== Positive-mode HILIC metabolite profile of fasting whole blood from older Japanese adults without femoral neck osteoporosis ==

Fasting venous whole blood came from elderly control participants without femoral neck osteoporosis, as part of a case-control comparison. The blood was rapidly quenched in methanol at −40°C to limit the breakdown of unstable metabolites. It was then profiled by hydrophilic interaction liquid chromatography with Orbitrap mass spectrometry in positive ion mode. Whole blood contains both plasma and cellular metabolites, mainly those from red blood cells.

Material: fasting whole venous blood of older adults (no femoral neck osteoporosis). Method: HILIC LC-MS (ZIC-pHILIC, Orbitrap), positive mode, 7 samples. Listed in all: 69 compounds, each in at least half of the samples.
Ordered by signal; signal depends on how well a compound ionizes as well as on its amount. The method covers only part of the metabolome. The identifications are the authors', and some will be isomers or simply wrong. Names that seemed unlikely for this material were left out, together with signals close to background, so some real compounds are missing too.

1. Glutathione disulfide
2. Carnitine
3. Ergothioneine
4. ATP
5. Betaine
6. Proline
7. Phenylalanine
8. Arginine
9. CAR 2:0
10. Tryptophan
11. Stachydrine
12. Citrulline
13. ADP
14. Nicotinamide
15. Threonine
16. Tyrosine
17. Phosphocholine
18. Histidine
19. Methionine
20. Trimethyllysine
21. Dimethylxanthine
22. Glutamic acid
23. Hypaphorine
24. CAR 3:0
25. Deoxycarnitine
26. Glycerophosphocholine
27. Dimethylarginine
28. Serine
29. Methylhistidine
30. N-Acetylglucosamine
31. AMP
32. Caffeine
33. NAD+
34. Aspartic acid
35. S-Methylergothioneine
36. CAR 4:0
37. N-Acetylarginine
38. CAR 5:0
39. Asparagine
40. 3-Methylhistidine
41. Ophthalmic acid
42. Hippuric acid
43. Dimethyllysine
44. Pantothenic acid
45. Kynurenine
46. Cytidine
47. CDP-choline
48. CAR 6:0
49. CAR 8:0
50. NADP+
51. Hypoxanthine
52. Adenine
53. Hercynine
54. Dimethylguanosine
55. N-Acetylcarnosine
56. S-Adenosylhomocysteine
57. Methyllysine
58. CAR 10:0
59. N2-Acetyllysine
60. N6-Acetyllysine
61. Trimethyltyrosine
62. 1-Methyladenosine
63. 4-Guanidinobutanoic acid
64. N-Acetylglutamic acid
65. Adenosine
66. 1-Methylguanosine
67. Carnosine
68. CAR 12:0
69. S-Adenosylmethionine

Glutathione disulfide, ergothioneine, ATP and ADP are prominent; these are largely held inside red blood cells. Some of the oxidized glutathione may have formed from reduced glutathione during sample handling. Carnitine and short-chain acylcarnitines, amino acids and diet-derived compounds such as stachydrine, hypaphorine, caffeine and dimethylxanthine are also detected. The food-derived compounds vary with each person's diet.